== Positive-mode neutral lipids in normally developing mouse retina at postnatal day 12 ==

Retinas from C57BL/6J pups raised in room air were collected at postnatal day 12. Their lipid extracts were analysed by reverse-phase LC-MS in positive ion mode. In this mode the assay mainly reports neutral lipids: diacylglycerols, triacylglycerols, cholesterol, cholesteryl esters and coenzyme Q.

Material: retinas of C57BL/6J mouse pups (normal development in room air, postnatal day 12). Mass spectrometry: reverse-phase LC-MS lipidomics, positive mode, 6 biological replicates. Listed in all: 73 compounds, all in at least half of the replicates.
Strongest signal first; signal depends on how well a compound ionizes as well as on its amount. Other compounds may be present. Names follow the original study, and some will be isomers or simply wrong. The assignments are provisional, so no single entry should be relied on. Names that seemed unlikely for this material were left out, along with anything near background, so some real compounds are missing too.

- DG 18:0_20:4
- Cholesterol
- DG 18:0_18:0
- Coenzyme Q9
- DG 16:0_18:1
- TG 16:0_16:0_18:1
- DG 16:0_16:0
- DG 18:0_22:6
- TG 16:0_18:1_18:1
- CE 22:6
- CE 18:1
- TG 16:0_16:0_16:0
- CE 18:2
- CE 20:3
- DG 18:0_20:3
- TG 16:0_16:1_18:1
- CE 20:4
- TG 16:0_18:0_18:1
- TG 14:0_16:0_18:1
- CE 22:4
- TG 16:0_16:0_18:0
- TG 16:0_18:1_18:2
- TG 14:0_16:0_16:0
- TG 16:0_16:0_22:6
- TG 18:1_18:1_18:2
- TG 16:0_18:0_18:0
- TG 18:1_18:1_18:1
- TG 16:0_18:1_22:4
- TG 16:0_18:1_20:4
- TG 16:0_18:1_22:6
- CE 22:5
- DG 18:0_18:1
- TG 18:1_18:2_18:2
- TG 16:0_18:0_22:6
- TG 18:1_18:2_20:4
- TG 14:0_16:0_16:1
- TG 14:0_18:1_18:2
- TG 14:0_15:0_16:0
- TG 15:0_16:0_16:0
- TG 16:0_16:1_16:1 or TG 14:0_16:0_18:2
- TG 14:0_14:0_16:0
- TG 16:0_22:6_22:6
- TG 18:0_18:0_20:4
- TG 16:0_16:0_20:4
- TG 16:0_16:0_16:1
- TG 18:1_18:1_22:6
- TG 16:0_18:2_22:6
- TG 16:0_18:0_20:4
- TG 16:1_18:1_20:4
- TG 18:0_20:4_22:6
- TG 16:0_18:2_18:2
- TG 18:1_18:1_20:4 or TG 16:0_18:2_22:4
- Coenzyme Q10
- TG 16:1_16:1_18:1 or TG 16:0_16:1_18:2
- CE 20:2
- TG 18:0_18:1_22:6
- TG 16:1_18:1_18:1
- TG 16:0_20:4_22:6
- TG 16:0_16:1_20:4
- TG 16:0_18:2_18:3
- CE 16:0
- TG 18:0_18:1_18:1
- TG 18:1_18:2_22:6
- CE 16:1
- TG 18:0_22:6_22:6
- TG 18:0_18:1_22:5
- CE 18:3
- TG 16:0_18:1_20:1
- TG 18:0_18:0_18:1
- CE 22:3
- TG 14:0_14:0_16:1
- TG 16:0_16:1_17:0
- CE 20:1

Diacylglycerols and cholesterol lead the list, and a broad range of triacylglycerols and cholesteryl esters follows. Coenzyme Q9, the main ubiquinone in rodents, ranks above coenzyme Q10. Some diacylglycerol signal in positive mode can arise from in-source fragmentation of phospholipids.